# Metabolites of Nicotiana tabacum leaf fermented 72 h with Bacillus velezensis HJ-16 (positive ion mode)

Tobacco leaf strands were inoculated by spraying with Bacillus velezensis HJ-16 at 2% (v/w) and fermented in the solid state for 72 h at 35 °C and 70% relative humidity. This strain produces extracellular amylase, cellulase and protease, which can break down leaf starch, cell wall polysaccharides and proteins. Extracts in cold aqueous methanol were profiled by reverse-phase chromatography with positive-mode mass spectrometry.

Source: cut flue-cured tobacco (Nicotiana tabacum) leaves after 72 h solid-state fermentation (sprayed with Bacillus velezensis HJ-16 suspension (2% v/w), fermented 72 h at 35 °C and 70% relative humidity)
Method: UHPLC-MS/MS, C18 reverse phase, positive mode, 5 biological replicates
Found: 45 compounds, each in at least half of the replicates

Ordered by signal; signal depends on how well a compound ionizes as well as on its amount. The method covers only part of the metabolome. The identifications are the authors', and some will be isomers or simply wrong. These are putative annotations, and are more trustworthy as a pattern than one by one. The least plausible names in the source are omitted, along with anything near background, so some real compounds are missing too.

Nicotine; Proline; Choline; Cotinine; Phenylalanine; Trigonelline; Chlorogenic acid; Nornicotine; Pyroglutamic acid; LPC 16:0.
Nicotine 1-oxide; Adenosine; Isoquercitrin; LPC 18:1; LPC 18:2; Isophorone; Tyrosine; LPC 18:3; beta-Ionone; Maltose.
Ketoisophorone; Gly-Phe; Pheophorbide A; Adenine; Feruloylputrescine; 3-Succinoylpyridine; Geranylacetone; Tryptophan; Indole-3-acetic acid; Esculetin.
Glutamine; Abscisic acid; Riboflavin; Asparagine; MG 18:0; Cyclo(Pro-Tyr); Cytidine; PC 18:2_18:3; Gluconic acid; PC 18:3_18:3.
LPE 18:1; Stigmasterol; DGDG 18:3_18:3; Allantoin; PC 18:1_18:2.

Nicotine dominates, with proline, choline, cotinine and phenylalanine next. Other tobacco alkaloids (nornicotine, nicotine 1-oxide, trigonelline) and carotenoid-derived aroma compounds (beta-ionone, isophorone, geranylacetone) are also present. The sample includes the inoculated bacteria and the rest of the leaf-surface microbiota, so compounds such as the cyclic dipeptide cyclo(Pro-Tyr) may partly be of microbial origin.